## Streptococcus pneumoniae blood isolate 180/15 (serotype 3): cellular metabolites in galactose versus glucose medium, HILIC LC-MS

Cells of a serotype 3 pneumococcal blood isolate were grown in RPMI defined medium containing 0.5% galactose or 0.5% glucose, harvested in mid-exponential phase and washed. Polar metabolites were then measured by targeted HILIC LC-MS in negative mode. Galactose is channelled into glycolysis through hexose phosphate intermediates of the Leloir pathway or through the tagatose 6-phosphate pathway.

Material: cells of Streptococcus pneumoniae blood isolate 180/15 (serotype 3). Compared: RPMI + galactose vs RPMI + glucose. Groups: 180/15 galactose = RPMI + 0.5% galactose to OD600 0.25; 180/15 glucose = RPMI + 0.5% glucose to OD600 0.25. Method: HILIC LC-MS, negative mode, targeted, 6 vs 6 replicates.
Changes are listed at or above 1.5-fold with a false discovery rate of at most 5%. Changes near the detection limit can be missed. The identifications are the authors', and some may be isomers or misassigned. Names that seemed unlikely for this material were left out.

Of 64 compounds tested, 2 were higher and 2 lower in “180/15 galactose” than in “180/15 glucose”.

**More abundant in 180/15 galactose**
Glucose 6-phosphate: 16×, 6/6 agree; 2-Isopropylmalic acid: 4.3×, 6/6 agree.

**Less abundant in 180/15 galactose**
Aspartic acid: 1.7×, 6/6 agree; Thymine: 1.7×, 6/6 agree.

Glucose 6-phosphate is strongly raised in galactose-grown cells, though isomeric hexose phosphates may contribute to this signal. 2-Isopropylmalate, an intermediate of leucine biosynthesis, is also higher. Aspartate and thymine fall only modestly.